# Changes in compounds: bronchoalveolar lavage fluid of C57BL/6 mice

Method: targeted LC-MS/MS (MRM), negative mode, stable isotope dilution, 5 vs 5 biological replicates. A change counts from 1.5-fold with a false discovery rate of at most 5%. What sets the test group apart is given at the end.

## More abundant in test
compound	fold change	consistent replicates
17(18)-EpETE	6.3×	5/5
5,6-DHET	5.6×	5/5
Adrenic acid	5.2×	5/5
LTE4	5.2×	5/5
19,20-DiHDPA	4.9×	5/5
18-HEPE	4.9×	5/5
19(20)-EpDPE	4.8×	5/5
5-HETE	4.5×	5/5
5-HEPE	4.1×	5/5
11-HDoHE	4.1×	5/5
4-HDoHE	3.7×	5/5
Prostaglandin E2	3.7×	5/5
20-HDoHE	3.6×	5/5
18-HETE	3.5×	5/5
11-HETE	3.3×	5/5
7-HDoHE	3.2×	5/5
8-HDoHE	3.1×	5/5
13,14-Dihydro-15-keto-PGE2	3.1×	5/5
16(17)-EpDPE	2.8×	5/5
12-HHTrE	2.6×	5/5
13-HDoHE	2.5×	5/5
16-HDoHE	2.4×	5/5
Arachidonic acid	2.3×	5/5
11,12-EET	2.2×	5/5
8,9-EET	1.9×	5/5
15-HETE	1.9×	5/5
15-HETrE	1.8×	5/5
8,9-DiHETrE	1.8×	5/5
PGD2	1.8×	5/5
14,15-EET	1.7×	5/5

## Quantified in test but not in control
molecule	replicates detected
TXB2	5/5

The two groups: influenza PR8 infection (day 3) vs PBS mock. Mice were infected intranasally with 280 plaque-forming units of influenza A/Puerto Rico/8/34 (H1N1), a highly pathogenic mouse-adapted strain, and lavage fluid was taken 3 days later. It was compared with lavage fluid from PBS mock-infected mice sampled at day 11. Eicosanoids and related oxylipins, which signal both the start and the resolution of inflammation, were quantified with a targeted LC-MS/MS panel.

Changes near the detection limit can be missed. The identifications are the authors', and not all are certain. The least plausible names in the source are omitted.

The rise includes 5-lipoxygenase products such as LTE4, 5-HETE and 5-HEPE, together with prostaglandin E2 and cytochrome P450 epoxides and diols of EPA, DHA and arachidonic acid. The changes found at this early point are all increases. Plasma leak and recruited inflammatory cells may add to the levels in lavage fluid.